**Phospholipid and sphingomyelin species in hepatocyte lipid droplets from fed wild-type mice**

Lipid droplets were purified by repeated flotation ultracentrifugation from hepatocytes isolated from chow-fed male C57BL/6 mice. Their lipid extracts were analysed by reversed-phase LC-MS in positive ion mode. This detects phosphatidylcholine (PC), phosphatidylethanolamine (PE), phosphatidylserine (PS), lysophosphatidylcholine (LPC) and sphingomyelin (SM) species, each named by total acyl carbons and double bonds. These phospholipids make up the monolayer that coats the droplet's triacylglycerol core.

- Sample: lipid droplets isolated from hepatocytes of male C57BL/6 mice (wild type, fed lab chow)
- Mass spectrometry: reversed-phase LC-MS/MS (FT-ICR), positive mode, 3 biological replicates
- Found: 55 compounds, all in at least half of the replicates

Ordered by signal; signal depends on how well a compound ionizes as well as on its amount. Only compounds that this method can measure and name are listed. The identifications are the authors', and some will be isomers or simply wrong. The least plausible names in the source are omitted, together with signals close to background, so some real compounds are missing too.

- PC 34:2
- PC 36:4
- PC 38:6
- PC 38:4
- PC 36:2
- PC 34:1
- PC 36:3
- PC 38:5
- PC 40:6
- PE 38:4
- PC 34:3
- PC 38:3
- PE 38:6
- PC 40:7
- PC 36:1
- SM with a 22:0 acyl chain
- PE 40:6
- PE 36:4
- PC 32:1
- PC 36:5
- PE 38:5
- SM with a 24:1 acyl chain
- PC 40:5
- PC 32:0
- PE 34:2
- PS 38:4
- PE 40:7
- PC 38:7
- LPC 16:0
- PE 36:2
- PC 40:8
- PS 40:6
- PC 38:2
- PE 36:3
- PC 32:2
- LPC 18:2
- LPC 22:6
- PC 40:4
- LPC 20:4
- PC 34:4
- PE 36:5
- LPC 18:1
- PE 38:7
- PS 38:6
- PE 34:3
- PS 36:4
- PC 36:6
- LPC 20:3
- PE 40:8
- LPC 16:1
- LPC 22:5
- LPC 20:0
- PS 38:5
- LPC 20:1
- LPC 20:2

PC species dominate the signal, led by PC 34:2, PC 36:4 and PC 38:6, with PE 38:4 the most prominent PE. Different phospholipid classes ionize with different efficiencies, so these intensities do not give the relative amounts of the classes. Most lysophosphatidylcholines are among the weakest signals.